Title: Phospholipid changes in human platelets stimulated with a high dose of thrombin

Washed platelets from healthy volunteers were exposed to 1 U/ml thrombin for 5 minutes, or left unstimulated. Thrombin is the strongest physiological platelet agonist; it acts through the protease-activated receptors PAR1 and PAR4. Activation turns on phospholipase C and cytosolic phospholipase A2, which remodel membrane phospholipids, and the latter releases arachidonic acid for eicosanoid synthesis. A targeted panel of mostly arachidonate-containing phospholipids and lysophospholipids was measured.

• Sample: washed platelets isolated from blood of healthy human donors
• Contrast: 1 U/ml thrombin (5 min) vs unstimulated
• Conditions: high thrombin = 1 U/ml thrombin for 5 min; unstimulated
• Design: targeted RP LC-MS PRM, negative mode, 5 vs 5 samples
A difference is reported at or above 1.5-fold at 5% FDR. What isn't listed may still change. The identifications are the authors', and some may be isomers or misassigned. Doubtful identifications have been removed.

Of 34 compounds tested, 1 was higher and none lower in “high thrombin” than in “unstimulated”.

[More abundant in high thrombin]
LPI 18:0: 55-fold, 5/5 agree.

The lysophosphatidylinositol LPI 18:0 rises. It is what remains of PI 18:0_20:4 after phospholipase A2 removes the arachidonate, so the rise fits release of arachidonic acid on activation. LPI 18:0 is barely detected in resting platelets, so the size of the fold change is imprecise even though its direction is clear.